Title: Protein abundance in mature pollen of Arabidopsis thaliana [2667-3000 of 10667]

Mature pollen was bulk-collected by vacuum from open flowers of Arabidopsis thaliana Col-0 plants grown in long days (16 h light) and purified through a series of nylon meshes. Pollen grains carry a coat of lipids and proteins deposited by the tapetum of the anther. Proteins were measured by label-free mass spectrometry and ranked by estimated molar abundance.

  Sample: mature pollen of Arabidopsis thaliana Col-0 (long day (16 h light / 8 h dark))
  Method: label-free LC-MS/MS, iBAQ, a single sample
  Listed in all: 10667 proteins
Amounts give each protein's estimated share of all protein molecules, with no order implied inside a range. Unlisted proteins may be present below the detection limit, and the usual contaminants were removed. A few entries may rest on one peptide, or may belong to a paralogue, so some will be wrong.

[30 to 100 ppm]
  Malonate--CoA ligase (AAE13)
  Probable ADP-ribosylation factor GTPase-activating protein AGD8 (AGD8)
  ALA-interacting subunit 5 (ALIS5)
  Adenylyl-sulfate kinase 2, chloroplastic (APK2)
  Arginase 2, chloroplastic/mitochondrial (ARGAH2)
  Putative polyphosphoinositide binding protein (At1g01630)
  Cytochrome C oxidase assembly factor (At1g10865)
  At1g16790 (At1g16790)
  GDSL-like Lipase/Acylhydrolase superfamily protein (At1g20132)
  DUF220 domain-containing protein (At1g23660)
  Uncharacterized protein (At1g29850)
  Uncharacterized protein At1g43690 (At1g43690)
  Uncharacterized protein (At1g53635)
  F8A5.27 protein (At1g60760)
  Arginine--tRNA ligase, cytoplasmic (At1g66530)
  Acid phosphatase/vanadium-dependent haloperoxidase-related protein (At1g67600)
  AT1G72460
  Peroxynitrite isomerase Rv2717c (At1g79260)
  At2g15240/F15A23.2 (At2g15240)
  non-specific serine/threonine protein kinase (At2g20470)
  SIT4 phosphatase-associated family protein (At3g45190)
  (thale cress) hypothetical protein (At3g47940)
  AT3G49800
  Malectin-like domain-containing protein (At4g00300)
  Electron carrier/ protein disulfide oxidoreductase (At4g08550)
  Putative glycerol-3-phosphate transporter 4 (At4g17550)
  AT hook motif-containing protein (At4g21895)
  Uncharacterized protein (At4g27480)
  Low temperature and salt responsive protein family (At4g28088)
  Uncharacterized protein (At4g28397)
  (thale cress) hypothetical protein (At4g31130)
  Coatomer subunit beta-2 (At4g31490)
  AT5G17070
  Membrane lipoprotein (At5g17590)
  AT5G17910
  Rhodanese-like/PpiC domain-containing protein 12, chloroplastic (At5g19370)
  Histone H2B.10 (At5g22880)
  ABC1 family protein (At5g24810)
  (thale cress) hypothetical protein (At5g44860)
  2-oxoglutarate (2OG) and Fe(II)-dependent oxygenase superfamily protein (At5g48020)
  AT5G57860
  (thale cress) hypothetical protein (At5g64400)
  Homeobox-leucine zipper protein ATHB-14 (ATHB-14)
  Embryo-specific protein ATS3A (ATS3A)
  Callose synthase 9 (CALS9)
  Endoglucanase 1 (CEL2)
  Casein kinase II subunit alpha-3 (CKA3)
  ATP-dependent Clp protease proteolytic subunit 5, chloroplastic (CLPP5)
  Probable calcium-binding protein CML14 (CML14)
  Protein CELLULOSE SYNTHASE INTERACTIVE 2 (CSI2)
  Transmembrane ascorbate ferrireductase 1 (CYB561A)
  Peptidyl-prolyl cis-trans isomerase CYP21-3, mitochondrial (CYP21-3)
  Dolichyl-diphosphooligosaccharide--protein glycosyltransferase subunit DAD1 (DAD1)
  Putative protease Do-like 14 (DEGP14)
  Calcium-transporting ATPase 3, endoplasmic reticulum-type (ECA3)
  Early nodulin-like protein 7 (ENODL7)
  Clathrin interactor EPSIN 3 (EPSIN3)
  Fasciclin-like arabinogalactan protein 5 (FLA5)
  (DL)-glycerol-3-phosphatase 1, mitochondrial (GPP1)
  Alpha-glucan water dikinase 1, chloroplastic (GWD1)
  Bifunctional adenosine 5'-phosphosulfate phosphorylase/adenylylsulfatase HINT4 (HINT4)
  Stress-response A/B barrel domain-containing protein HS1 (HS1)
  2-dehydro-3-deoxyphosphooctonate aldolase 2 (KDSA2)
  Kinesin-like protein KIN-4C (KIN4C)
  Endoglucanase 25 (KOR)
  Long chain base biosynthesis protein 2a (LCB2a)
  Defensin-like protein 140 (LCR15)
  Leucine-rich repeat extensin-like protein 4 (LRX4)
  MA3 DOMAIN-CONTAINING TRANSLATION REGULATORY FACTOR 1 (MRF1)
  Peptide methionine sulfoxide reductase A3 (MSRA3)
  Probable myosin-binding protein 4 (MYOB4)
  Acetylglutamate kinase, chloroplastic (NAGK)
  Outer envelope protein 61 (OEP61)
  O-fucosyltransferase 31 (OFUT31)
  Phosphatidylinositol 4-phosphate 5-kinase 6 (PIP5K6)
  Phospholipase A2-beta (PLA2-BETA)
  Probable pectinesterase/pectinesterase inhibitor 46 (PME46)
  PRA1 family protein B5 (PRA1B5)
  Phosphoribosylaminoimidazole-succinocarboxamide synthase, chloroplastic (PUR7)
  Ras-related protein RABH1d (RABH1D)
  Ubiquitin receptor RAD23b (RAD23B)
  Geranylgeranyl transferase type-2 subunit alpha 1 (RGTA1)
  26S proteasome non-ATPase regulatory subunit 13 homolog B (RPN9B)
  Small ribosomal subunit protein eS26y (RPS26A)
  26S proteasome regulatory subunit S10B homolog B (RPT4B)
  Protein SPIRAL1 (SPR1)
  Serine/threonine-protein kinase STY46 (STY46)
  SUN domain-containing protein 2 (SUN2)
  Protein trichome birefringence-like 18 (TBL18)
  Mitochondrial import inner membrane translocase subunit TIM50 (TIM50)
  Inorganic pyrophosphatase TTM2 (TTM2)
  Splicing factor U2af small subunit A (U2AF35A)
  Probable UMP-CMP kinase 1 (UMK1)

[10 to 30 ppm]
  Acyl-CoA-binding domain-containing protein 5 (ACBP5)
  Alpha-crystallin domain-containing protein 22.3 (ACD22.3)
  Alkaline ceramidase (ACER)
  AP-2 complex subunit sigma (AP17)
  RNA-binding (RRM/RBD/RNP motifs) family protein (At1g01080)
  non-specific serine/threonine protein kinase (At1g03920)
  AT1G04890
  Selenoprotein F (At1g05720)
  Phospholipase A1-IIalpha (At1g06250)
  At1g07080/F10K1_15 (At1g07080)
  (thale cress) hypothetical protein (At1g09150)
  Cx9C motif-containing protein 4 (At1g09794)
  Nodulin-related protein 2 (At1g13930)
  Galactose oxidase/kelch repeat superfamily protein (At1g18610)
  Vacuolar ATPase assembly protein VMA22 (At1g20770)
  Phospho-2-dehydro-3-deoxyheptonate aldolase (At1g22410)
  Protein kinase superfamily protein (At1g23700)
  Probable methyltransferase PMT20 (At1g31850)
  Uncharacterized protein At1g32220, chloroplastic (At1g32220)
  Exostosin family protein (At1g34270)
  RING/FYVE/PHD zinc finger superfamily protein (At1g50440)
  tRNA (Met) cytidine acetyltransferase, putative (DUF616) (At1g53040)
  (thale cress) hypothetical protein (At1g54860)
  Glutamine-dependent NAD(+) synthetase (At1g55090)
  At1g65020 (At1g65020)
  AR401 (At1g66680)
  (thale cress) hypothetical protein (At1g69340)
  NAD(P)-binding Rossmann-fold superfamily protein (At1g75290)
  Trafficking protein particle complex subunit 2 (At1g80500)
  Uncharacterized protein At2g07360 (At2g07360)
  Uncharacterized protein (At2g16592)
  Iron-sulfur assembly protein IscA-like 1, mitochondrial (At2g16710)
  Putative GTP-binding protein (At2g31060)
  Proline-rich family protein (At2g32840)
  non-specific serine/threonine protein kinase (At2g32850)
  Probable methyltransferase PMT11 (At2g39750)
  AT2G40316
  6,7-dimethyl-8-ribityllumazine synthase, chloroplastic (At2g44050)
  NADH dehydrogenase [ubiquinone] 1 alpha subcomplex assembly factor 3 (At2g44525)
  3-phosphoshikimate 1-carboxyvinyltransferase, chloroplastic (At2g45300)
  AAA+ ATPase domain-containing protein (At3g03060)
  Alba DNA/RNA-binding protein (At3g07030)
  ARM repeat superfamily protein (At3g08943)
  Lung seven transmembrane receptor family protein (At3g09570)
  (thale cress) hypothetical protein (At3g16040)
  Uncharacterized protein At3g18940 (At3g18940)
  LYR motif-containing protein At3g19508 (At3g19508)
  Translocation protein SEC62 (At3g20920)
  Glycosyltransferase (At3g24040)
  AT3g25550/MWL2_17 (At3g25545)
  Plant invertase/pectin methylesterase inhibitor superfamily protein (At3g36659)
  GDSL esterase/lipase At3g48460 (At3g48460)
  AT3G52620
  At3g55600 (At3g55600)
  Allyl alcohol dehydrogenase-like protein (At3g59840)
  3-hydroxyisobutyryl-CoA hydrolase-like protein 1, mitochondrial (At3g60510)
  Uncharacterized protein (At3g62710)
  Fas-binding factor-like protein (At4g08630)
  At4g08940 (At4g08940)
  Serine/threonine-protein phosphatase 2A activator (At4g08960)
  T-complex protein 11 (At4g09150)
  ER membrane protein complex subunit 3 (At4g12590)
  Bet1-like protein At4g14600 (At4g14600)
  Uncharacterized protein (At4g16180)
  Probable enoyl-CoA hydratase 2, mitochondrial (At4g16800)
  Probable methyltransferase PMT14 (At4g18030)
  Enoyl reductase (ER) domain-containing protein (At4g21580)
  ATP-dependent DNA helicase (At4g30780)
  Nucleoporin (At4g31570)
  Probable protein phosphatase 2C 60 (At4g31860)
  Receptor protein kinase-like protein At4g34220 (At4g34220)
  Protein preY, mitochondrial (At4g35905)
  AT4g37660/F19F18_150 (At4g37660)
  SAP domain-containing protein (At4g39680)
  Trafficking protein particle complex subunit (At5g02280)
  Probable methyltransferase PMT7 (At5g04060)
  At5g08200 (At5g08200)
  Uncharacterized protein At5g10090 (At5g10090)
  AT5G16550
  Anamorsin homolog (At5g18400)
  At5g24260 (At5g24260)
  Nodulin-like protein (At5g25940)
  At5g48335 (At5g48335)
  Fe2OG dioxygenase domain-containing protein (At5g51880)
  At5g52190 (At5g52190)
  Zinc protease PQQL-like (At5g56730)
  Putative ripening-related protein-like (At5g59480)
  P-loop containing nucleoside triphosphate hydrolases superfamily protein (At5g61450)
  RuvB-like helicase (At5g67630)
  RING-H2 finger protein ATL29 (ATL29)
  Mitochondrial inner membrane protease ATP23 (ATP23)
  Amino acid transporter AVT1A (AVT1A)
  Probable serine/threonine protein phosphatase 2A regulatory subunit B''gamma (B''GAMMA)
  Bet1-like SNARE 1-2 (BET12)
  Brefeldin A-inhibited guanine nucleotide-exchange protein 3 (BIG3)
  Protein BLISTER (BLI)
  BTB/POZ and MATH domain-containing protein 3 (BPM3)
  Cation-chloride cotransporter 1 (CCC1)
  Cell division control protein 48 homolog E (CDC48E)
  Cyclin-dependent kinase F-1 (CDKF-1)
  CBL-interacting serine/threonine-protein kinase 9 (CIPK9)
  Protein CLMP1 (CLMP1)
  110 kDa U5 small nuclear ribonucleoprotein component CLO (CLO)
  Chaperone protein ClpC2, chloroplastic (CLPC2)
  Calmodulin-like protein 2 (CML2)
  Cyclic pyranopterin monophosphate synthase, mitochondrial (CNX3)
  Cellulose synthase-like protein D3 (CSLD3)
  COP9 signalosome complex subunit 2 (CSN2)
  Protein CutA, chloroplastic (CUTA)
  Digalactosyldiacylglycerol synthase 2, chloroplastic (DGD2)
  Protein DGS1, mitochondrial (DGS1)
  Delta(24)-sterol reductase (DIM)
  Protein DMP9 (DMP9)
  Elongation factor Ts, mitochondrial (EFTS)
  Eukaryotic translation initiation factor 4G (EIF4G)
  Protein ELC (ELC)
  Pentatricopeptide repeat-containing protein At5g03800 (EMB175)
  Bifunctional 3-dehydroquinate dehydratase/shikimate dehydrogenase, chloroplastic (EMB3004)
  Electron transfer flavoprotein-ubiquinone oxidoreductase, mitochondrial (ETFQO)
  Ethylene-overproduction protein 1 (ETO1)
  Ricin B-like lectin EULS3 (EULS3)
  Bifunctional riboflavin kinase/FMN phosphatase (FHY)
  Peptidyl-prolyl cis-trans isomerase FKBP20-1 (FKBP20-1)
  Protein FREE1 (FREE1)
  ATP-dependent zinc metalloprotease FTSH 10, mitochondrial (FTSH10)
  Glucose-6-phosphate 1-dehydrogenase 2, chloroplastic (G6PD2)
  Gamma carbonic anhydrase-like 2, mitochondrial (GAMMACAL2)
  Probable galacturonosyltransferase 10 (GAUT10)
  Probable galacturonosyltransferase 3 (GAUT3)
  Putative GDP-L-fucose synthase 2 (GER2)
  Glycolate oxidase 3 (GLO5)
  GDP-mannose 4,6 dehydratase 1 (GMD1)
  Glutaredoxin-C5, chloroplastic (GRXC5)
  Gamma-soluble NSF attachment protein (GSNAP)
  Protein SCO1 homolog 1, mitochondrial (HCC1)
  Imidazoleglycerol-phosphate dehydratase 2, chloroplastic (HISN5B)
  Importin subunit alpha-6 (IMPA6)
  Probable alkaline/neutral invertase D (INVD)
  Isopentenyl-diphosphate Delta-isomerase II, chloroplastic (IPP2)
  4-hydroxy-3-methylbut-2-enyl diphosphate reductase, chloroplastic (ISPH)
  Kinesin-like protein KIN-14J (KIN14J)
  La protein 1 (LA1)
  Non-specific lipid transfer protein GPI-anchored 31 (LTPG31)
  Protein MAEA homolog (MAEA)
  Methionine aminopeptidase 1A (MAP1A)
  Calcium uniporter protein 1, mitochondrial (MCU1)
  Calcium uptake protein, mitochondrial (MICU)
  MAG2-interacting protein 2 (MIP2)
  Mitogen-activated protein kinase 3 (MPK3)
  Peptide methionine sulfoxide reductase B3 (MSRB3)
  Metal tolerance protein 1 (MTP1)
  NADH kinase (NADK3)
  Nucleosome assembly protein 1;1 (NAP1;1)
  Protein NCA1 (NCA1)
  Internal alternative NAD(P)H-ubiquinone oxidoreductase A2, mitochondrial (NDA2)
  Nuclear transcription factor Y subunit B-1 (NFYB1)
  Nuclear transcription factor Y subunit C-1 (NFYC1)
  Putative aquaporin NIP4-1 (NIP4-1)
  Mitochondrial metalloendopeptidase OMA1 (OMA1)
  Oxysterol-binding protein-related protein 1C (ORP1C)
  OVARIAN TUMOR DOMAIN-containing deubiquitinating enzyme 5 (OTU5)
  Probable prolyl 4-hydroxylase 9 (P4H9)
  Peptidyl-prolyl cis-trans isomerase PASTICCINO1 (PAS1)
  Protein S-acyltransferase 24 (PAT24)
  Proteasome subunit beta type-3-B (PBC2)
  Probable serine/threonine-protein kinase PBL17 (PBL17)
  Peroxisomal membrane protein PEX14 (PEX14)
  Prefoldin subunit 6 (PFD6)
  ATP-dependent 6-phosphofructokinase 1 (PFK1)
  6-phosphogluconolactonase 3, chloroplastic (PGL3)
  Universal stress protein PHOS32 (PHOS32)
  Ascorbate transporter, chloroplastic (PHT4;4)
  Proline iminopeptidase (PIP)
  Thioredoxin domain-containing protein PLP3B (PLP3B)
  Phenolic glucoside malonyltransferase 1 (PMAT1)
  PMP
  Protein arginine N-methyltransferase 1.5 (PMRT15)
  Presequence protease 1, chloroplastic/mitochondrial (PREP1)
  Probable histone-arginine methyltransferase 1.3 (PRMT13)
  Pre-mRNA-processing factor 19 homolog 1 (PRP19A)
  Phosphoserine phosphatase, chloroplastic (PSP)
  Phosphatidylinositol 3,4,5-trisphosphate 3-phosphatase and protein-tyrosine-phosphatase PTEN2B (PTEN2B)
  PTI1-like tyrosine-protein kinase 2 (PTI12)
  U-box domain-containing protein 15 (PUB15)
  U-box domain-containing protein 4 (PUB4)
  Mitochondrial uncoupling protein 5 (PUMP5)
  Aspartate carbamoyltransferase, chloroplastic (PYRB)
  Ras-related protein RABA4a (RABA4A)
  Ras-related protein RABA5a (RABA5A)
  Protein RAE1 (RAE1)
  Cysteine and histidine-rich domain-containing protein RAR1 (RAR1)
  Polyadenylate-binding protein RBP47C (RBP47C)
  RING-box protein 1a (RBX1A)
  Ferredoxin--NADP reductase, root isozyme 2, chloroplastic (RFNR2)
  U1 small nuclear ribonucleoprotein 70 kDa (RNU1)
  Large ribosomal subunit protein eL24z (RPL24A)
  Large ribosomal subunit protein uL2y (RPL8B)
  Arabinosyltransferase RRA2 (RRA2)
  Reticulon-like protein B7 (RTNLB7)
  Importin beta-like SAD2 (SAD2)
  Selenium-binding protein 1 (SBP1)
  Triacylglycerol lipase SDP1L (SDP1L)
  Short-chain dehydrogenase/reductase 2b (SDR2b)
  Serrate RNA effector molecule (SE)
  Protein transport protein SEC23 D (SEC23D)
  Galactolipid galactosyltransferase SFR2, chloroplastic (SFR2)
  S-protein homolog 5 (SPH5)
  Signal peptide peptidase-like 5 (SPPL5)
  Serine/arginine-rich splicing factor SR34A (SR34A)
  Protein STRICTOSIDINE SYNTHASE-LIKE 10 (SSL10)
  Nucleoid-associated protein At2g24020, chloroplastic (STIC2)
  Serine/threonine-protein kinase STY8 (STY8)
  Syntaxin-43 (SYP43)
  Tyrosine aminotransferase (TAT)
  Protein trichome birefringence-like 37 (TBL37)
  Protein TRIGALACTOSYLDIACYLGLYCEROL 2, chloroplastic (TGD2)
  Bifunctional TH2 protein, mitochondrial (TH2)
  Protein TIC110, chloroplastic (TIC110)
  Mitochondrial import inner membrane translocase subunit TIM17-2 (TIM17-2)
  Mitochondrial import inner membrane translocase subunit TIM23-2 (TIM23-2)
  Tetraketide alpha-pyrone reductase 2 (TKPR2)
  Mitochondrial import receptor subunit TOM20-3 (TOM20-3)
  Tobamovirus multiplication protein 2A (TOM2A)
  Mitochondrial import receptor subunit TOM7-1 (TOM7-1)
  Protein TOPLESS (TPL)
  Trafficking protein particle complex II-specific subunit 130 homolog (TRS130)
  Tryptophan synthase alpha chain, chloroplastic (TSA1)
  Tubulin gamma-1 chain (TUBG1)
  U2 small nuclear ribonucleoprotein A' (U2A')
  Splicing factor U2af large subunit A (U2AF65A)
  Ubiquitin carboxyl-terminal hydrolase 3 (UBP3)
  Ubiquitin carboxyl-terminal hydrolase 8 (UBP8)
  UFD1
  Flavonol 3-O-glucosyltransferase UGT71C4 (UGT71C4)
  UDP-rhamnose/UDP-galactose transporter 2 (URGT2)
  Vesicle-associated membrane protein 714 (VAMP714)
  Vacuolar protein-sorting-associated protein 37 homolog 1 (VPS37-1)
  Vacuolar protein sorting-associated protein 54, chloroplastic (VPS54)
  Probable E3 ubiquitin-protein ligase WAVH2 (WAVH2)
  WPP domain-interacting tail-anchored protein 1 (WIT1)
  Myosin-7 (XI-A)